**Metabolites in cultured human podocytes exposed to healthy-donor IgG (negative-ion LC-MS)**

Human podocytes, the specialised epithelial cells that form part of the filtration barrier of the kidney glomerulus, were grown in culture and exposed for 24 hours to IgG purified from healthy donors. These cells served as the control for podocytes stimulated with immune complexes from people with systemic lupus erythematosus, a disease in which immune-complex deposition can damage the kidney. Cell extracts were profiled by untargeted reversed-phase liquid chromatography–mass spectrometry in negative ion mode.

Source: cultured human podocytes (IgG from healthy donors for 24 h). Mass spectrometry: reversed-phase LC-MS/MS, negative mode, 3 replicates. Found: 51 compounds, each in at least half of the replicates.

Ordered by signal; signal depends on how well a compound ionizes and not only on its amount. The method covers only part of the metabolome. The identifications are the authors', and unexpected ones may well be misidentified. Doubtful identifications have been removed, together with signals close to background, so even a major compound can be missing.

UDP-glucuronic acid; Phenylalanine; UMP; LPE 20:4; UDP-N-acetylgalactosamine; Lactic acid; LPE 22:6; GMP; ADP; UDP-glucose; Tryptophan; Coenzyme A; Citric acid; Xanthosine; Glutamic acid; Cholesterol sulfate; Xanthine; Pantothenic acid; PC 18:1_18:1; Pantetheine 4'-phosphate.
ADP-ribose; Stearic acid; 2-Hydroxyglutaric acid; Tyrosine; Inosine; N-Acetylaspartic acid; PG 16:0_18:1; N-Acetylneuraminic acid; 3-Phosphoglyceric acid; Adenosine; FAD; Pseudouridine; Glutathione; FMN; FA 18:2; Succinic acid; LPC 18:2; LPE 18:2; Ketoleucine; Hypoxanthine.
LPE 16:0; Acetyl-CoA; Pyrophosphate; 5'-Methylthioadenosine; Pyridoxal 5'-phosphate; Gly-Leu; Uracil; cAMP; Gly-Tyr; Folic acid; Glycerol 3-phosphate.

Nucleotide sugars, namely UDP-glucuronic acid, UDP-N-acetylgalactosamine and UDP-glucose, rank near the top; they are the donor substrates for glycosylation and glycosaminoglycan synthesis. Several steps of the coenzyme A pathway also appear together, including pantothenic acid, pantetheine 4'-phosphate, coenzyme A and acetyl-CoA. Ionisation efficiency differs between compounds, so intensity ranks are only a rough guide to relative amounts.